**Leaf metabolite levels across Arabidopsis Mediator mutants, mock or Pseudomonas syringae infected, at 24 and 72 hours**

Wild-type Col-0 and four Mediator mutants (med16, med18, med25 and cdk8) were infiltrated with Pseudomonas syringae pv. tomato DC3000 or with buffer. Leaves were harvested 24 or 72 hours later and profiled by reverse-phase LC-MS in positive ion mode. Mediator is a multi-subunit transcriptional co-regulator, and these subunits come from different modules. med16 and cdk8 are more susceptible to the pathogen, while med25 is more resistant.

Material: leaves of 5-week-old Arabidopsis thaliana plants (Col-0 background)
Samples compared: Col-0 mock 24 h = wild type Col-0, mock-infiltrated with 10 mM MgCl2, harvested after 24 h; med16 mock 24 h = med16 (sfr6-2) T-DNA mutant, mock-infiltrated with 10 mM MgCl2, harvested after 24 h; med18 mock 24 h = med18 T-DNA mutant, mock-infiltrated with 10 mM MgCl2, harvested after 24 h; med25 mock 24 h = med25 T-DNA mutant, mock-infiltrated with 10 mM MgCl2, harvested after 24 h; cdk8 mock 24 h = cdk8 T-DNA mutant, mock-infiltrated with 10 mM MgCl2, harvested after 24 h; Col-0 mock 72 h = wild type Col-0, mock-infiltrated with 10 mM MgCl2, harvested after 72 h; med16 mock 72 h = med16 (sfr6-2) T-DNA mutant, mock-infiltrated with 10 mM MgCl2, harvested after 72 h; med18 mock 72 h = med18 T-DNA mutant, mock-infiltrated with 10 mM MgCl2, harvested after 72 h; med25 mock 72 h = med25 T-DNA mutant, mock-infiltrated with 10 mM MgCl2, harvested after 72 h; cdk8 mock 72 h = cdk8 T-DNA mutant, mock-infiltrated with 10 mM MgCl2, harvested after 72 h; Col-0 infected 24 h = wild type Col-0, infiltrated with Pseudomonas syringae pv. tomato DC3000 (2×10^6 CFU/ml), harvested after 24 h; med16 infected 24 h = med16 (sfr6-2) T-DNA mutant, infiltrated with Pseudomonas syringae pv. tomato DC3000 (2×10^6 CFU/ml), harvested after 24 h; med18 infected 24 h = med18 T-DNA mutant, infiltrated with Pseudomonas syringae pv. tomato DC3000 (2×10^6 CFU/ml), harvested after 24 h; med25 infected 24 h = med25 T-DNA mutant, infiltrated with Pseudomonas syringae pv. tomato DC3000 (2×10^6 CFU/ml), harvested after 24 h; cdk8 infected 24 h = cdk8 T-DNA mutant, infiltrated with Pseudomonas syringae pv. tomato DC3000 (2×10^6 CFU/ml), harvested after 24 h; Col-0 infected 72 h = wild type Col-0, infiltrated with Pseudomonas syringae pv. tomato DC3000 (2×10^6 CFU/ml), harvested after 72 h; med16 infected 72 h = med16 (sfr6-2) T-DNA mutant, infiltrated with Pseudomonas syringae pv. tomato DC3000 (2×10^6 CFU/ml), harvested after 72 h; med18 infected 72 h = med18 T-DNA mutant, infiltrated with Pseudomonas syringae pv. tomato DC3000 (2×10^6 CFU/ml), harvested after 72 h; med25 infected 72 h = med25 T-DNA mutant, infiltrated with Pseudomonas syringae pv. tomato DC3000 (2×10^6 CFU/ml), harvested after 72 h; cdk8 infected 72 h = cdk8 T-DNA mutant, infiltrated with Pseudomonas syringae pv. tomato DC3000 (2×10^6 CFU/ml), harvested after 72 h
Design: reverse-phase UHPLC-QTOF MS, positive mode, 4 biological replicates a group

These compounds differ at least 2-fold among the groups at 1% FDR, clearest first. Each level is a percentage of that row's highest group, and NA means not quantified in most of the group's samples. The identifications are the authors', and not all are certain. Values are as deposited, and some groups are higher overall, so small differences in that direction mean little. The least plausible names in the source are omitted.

| molecule | Col-0 mock 24 h | med16 mock 24 h | med18 mock 24 h | med25 mock 24 h | cdk8 mock 24 h | Col-0 mock 72 h | med16 mock 72 h | med18 mock 72 h | med25 mock 72 h | cdk8 mock 72 h | Col-0 infected 24 h | med16 infected 24 h | med18 infected 24 h | med25 infected 24 h | cdk8 infected 24 h | Col-0 infected 72 h | med16 infected 72 h | med18 infected 72 h | med25 infected 72 h | cdk8 infected 72 h |
| --- | --- | --- | --- | --- | --- | --- | --- | --- | --- | --- | --- | --- | --- | --- | --- | --- | --- | --- | --- | --- |
| Pipecolic acid | 3 | 5 | 1 | 8 | <1 | 1 | 10 | 11 | 12 | <1 | 7 | 19 | 5 | 21 | 6 | 29 | 96 | 82 | 48 | 100 |
| Methionine | 2 | 3 | 17 | 4 | 9 | 7 | 5 | 16 | 6 | 9 | 3 | 13 | 15 | 16 | 21 | 19 | 61 | 61 | 19 | 100 |
| Tryptophan | 3 | 7 | 3 | 4 | 2 | 3 | 10 | 8 | 5 | 3 | 9 | 15 | 5 | 9 | 8 | 32 | 100 | 76 | 18 | 97 |
| LPE 16:0 | 2 | 5 | 4 | 3 | 5 | 3 | 7 | 6 | 4 | 6 | 3 | 18 | 9 | 7 | 17 | 12 | 100 | 38 | 9 | 60 |
| gamma-Glu-Leu | 6 | 6 | 5 | 5 | 3 | 4 | 9 | 8 | 5 | 4 | 5 | 9 | 6 | 6 | 5 | 26 | 78 | 36 | 12 | 100 |
| LPC 16:0 | 3 | 6 | 5 | 4 | 5 | 4 | 7 | 7 | 5 | 5 | 5 | 19 | 10 | 8 | 15 | 15 | 100 | 49 | 11 | 77 |
| Hypoxanthine | 12 | 7 | 7 | 7 | 7 | 8 | 10 | 8 | 5 | 4 | 8 | 6 | 4 | 7 | 9 | 31 | 28 | 19 | 9 | 100 |
| Jasmonoylisoleucine | 3 | 6 | 4 | 3 | 4 | 2 | 8 | 6 | 4 | 5 | 6 | 41 | 6 | 8 | 13 | 11 | 100 | 22 | 16 | 28 |
| Phe-Glu | 7 | 6 | 8 | 7 | 6 | 5 | 12 | 12 | 9 | 6 | 6 | 9 | 9 | 9 | 7 | 26 | 66 | 35 | 20 | 100 |
| Leucine | 7 | 11 | 8 | 8 | 6 | 8 | 14 | 19 | 13 | 7 | 13 | 20 | 11 | 13 | 11 | 44 | 100 | 75 | 23 | 88 |
| Isoleucine | 10 | 13 | 12 | 10 | 8 | 10 | 19 | 21 | 16 | 9 | 17 | 23 | 13 | 16 | 13 | 51 | 100 | 79 | 31 | 93 |
| gamma-Glu-Ile | 14 | 12 | 11 | 13 | 9 | 9 | 19 | 16 | 13 | 9 | 11 | 16 | 11 | 13 | 10 | 30 | 100 | 41 | 23 | 94 |
| Tyrosine | 11 | 10 | 9 | 11 | 9 | 12 | 16 | 17 | 20 | 12 | 18 | 19 | 12 | 16 | 16 | 37 | 68 | 48 | 23 | 100 |
| Phenylalanine | 13 | 18 | 13 | 13 | 11 | 12 | 24 | 24 | 15 | 10 | 26 | 37 | 23 | 30 | 28 | 50 | 100 | 73 | 31 | 92 |
| LPC 18:3 | 6 | 9 | 8 | 5 | 7 | 5 | 8 | 12 | 7 | 7 | 7 | 22 | 13 | 7 | 13 | 11 | 100 | 42 | 8 | 79 |
| LPC 18:1 | 8 | 9 | 13 | 10 | 12 | 9 | 13 | 12 | 11 | 13 | 11 | 27 | 19 | 20 | 31 | 27 | 99 | 57 | 20 | 100 |
| Asp-Leu | 17 | 21 | 25 | 17 | 17 | 13 | 32 | 25 | 17 | 18 | 16 | 27 | 19 | 19 | 17 | 27 | 100 | 44 | 18 | 54 |
| LPE 18:2 | 9 | 12 | 17 | 11 | 12 | 14 | 18 | 23 | 15 | 18 | 11 | 25 | 26 | 20 | 29 | 21 | 100 | 53 | 18 | 66 |
| LPC 18:0 | 7 | 9 | 9 | 8 | 9 | 7 | 12 | 8 | 10 | 10 | 8 | 26 | 13 | 11 | 21 | 16 | 100 | 47 | 15 | 68 |
| Arginine | 15 | 21 | 15 | 28 | 14 | 14 | 25 | 15 | 35 | 13 | 21 | 28 | 14 | 55 | 17 | 27 | 89 | 32 | 100 | 68 |
| Citrulline | 85 | 78 | 99 | 100 | 84 | 59 | 81 | 67 | 99 | 66 | 64 | 72 | 63 | 90 | 77 | 19 | 26 | 14 | 66 | 11 |
| GABA | 32 | 10 | 34 | 32 | 26 | 28 | 10 | 44 | 27 | 15 | 25 | 27 | 31 | 43 | 37 | 32 | 100 | 48 | 23 | 77 |
| LPC 18:2 | 13 | 17 | 20 | 16 | 17 | 19 | 27 | 30 | 22 | 23 | 16 | 33 | 29 | 23 | 31 | 23 | 100 | 65 | 21 | 78 |
| Proline | 25 | 64 | 74 | 22 | 35 | 44 | 100 | 91 | 40 | 68 | 24 | 84 | 89 | 24 | 51 | 24 | 74 | 71 | 28 | 45 |
| 8-Methylsulfinyloctyl isothiocyanate | 80 | 27 | 95 | 79 | 60 | 61 | 34 | 87 | 74 | 44 | 81 | 50 | 100 | 87 | 62 | 48 | 18 | 41 | 61 | 47 |
| Kaempferol 3-(2''-rhamnosylgalactoside) 7-rhamnoside | 100 | 26 | 36 | 48 | 87 | 84 | 35 | 34 | 42 | 72 | 97 | 40 | 31 | 51 | 85 | 92 | 49 | 32 | 46 | 99 |
| Quercetin 3-[rhamnosyl-(1->2)-rhamnosyl-(1->6)-glucoside] | 100 | 21 | 54 | 48 | 59 | 80 | 29 | 54 | 35 | 43 | 94 | 32 | 49 | 46 | 55 | 82 | 35 | 38 | 40 | 57 |
| Adenosine | 100 | 62 | 94 | 91 | 96 | 40 | 35 | 51 | 39 | 40 | 31 | 53 | 55 | 53 | 67 | 53 | 81 | 85 | 44 | 76 |
| Kaempferitrin | 100 | 33 | 44 | 54 | 80 | 89 | 41 | 42 | 49 | 69 | 100 | 48 | 39 | 57 | 83 | 95 | 56 | 38 | 52 | 90 |
| Uric acid | 52 | 87 | 80 | 86 | 46 | 44 | 67 | 62 | 59 | 26 | 66 | 90 | 84 | 100 | 53 | 63 | 82 | 86 | 75 | 52 |
| Glutamine | 52 | 63 | 43 | 77 | 45 | 47 | 61 | 38 | 66 | 40 | 47 | 62 | 38 | 75 | 44 | 78 | 74 | 60 | 100 | 94 |
| Uracil | 100 | 46 | 95 | 78 | 88 | 58 | 33 | 63 | 49 | 45 | 41 | 52 | 52 | 61 | 67 | 48 | 62 | 43 | 43 | 58 |
| Glutamic acid | 72 | 54 | 95 | 85 | 80 | 68 | 65 | 100 | 97 | 92 | 88 | 67 | 87 | 86 | 71 | 57 | 42 | 52 | 85 | 50 |

Pipecolic acid, tryptophan, branched-chain and aromatic amino acids, gamma-glutamyl dipeptides and lysophospholipids are at their highest in infected plants at 72 hours, especially in the susceptible med16 and cdk8 mutants. Citrulline falls at 72 hours after infection in every genotype, least in med25. Overall signal is higher in the infected susceptible mutants at 72 hours, so some of the shared rise may reflect tissue damage in diseased leaves.